== Glycochenodeoxycholic acid sulfate ==

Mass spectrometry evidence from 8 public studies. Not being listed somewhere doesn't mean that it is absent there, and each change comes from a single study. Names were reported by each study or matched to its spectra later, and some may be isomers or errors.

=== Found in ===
blood plasma (Homo sapiens)	4 studies
blood serum (Homo sapiens)	3 studies
urine (Homo sapiens)	1 study

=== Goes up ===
transplant recipients without GvHD (day 90) vs healthy sibling donors [EDTA blood plasma of adults]: 2.6x (n=31)
transplant recipients at acute GvHD onset vs healthy sibling donors [EDTA blood plasma of adults]: 4.6x (n=12)
transplant recipients without GVHD (day 90) vs healthy sibling donors [human EDTA blood plasma from adults in HLA-identical sibling stem cell transplant pairs]: 4.1x (n=30)
transplant recipients at acute GVHD onset vs healthy sibling donors [human EDTA blood plasma from adults in HLA-identical sibling stem cell transplant pairs]: 3.3x (n=26)
end-stage renal disease vs healthy [blood serum of adults]: 2x (n=68)